# Vitamin E

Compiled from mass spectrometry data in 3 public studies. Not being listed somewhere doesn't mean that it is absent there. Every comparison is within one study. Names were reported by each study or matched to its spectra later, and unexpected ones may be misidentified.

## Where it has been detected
- feces (Mus musculus) — 1 study
- stem (Vitex negundo) — 1 study
- leaf (Vitex negundo) — 1 study

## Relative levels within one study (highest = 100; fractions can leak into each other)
- Vitex negundo: leaf 100, stem 51, flower 2

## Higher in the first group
- day of calving vs 21 days prepartum [blood plasma of multiparous Holstein dairy cows]: 1.8x (n=22)

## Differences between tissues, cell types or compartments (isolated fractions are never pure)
- flower vs stem [Vitex negundo]: 24x lower (n=3)
- flower vs leaf [Vitex negundo]: 46x lower (n=3)
- stem vs leaf [Vitex negundo]: 1.9x lower (n=3)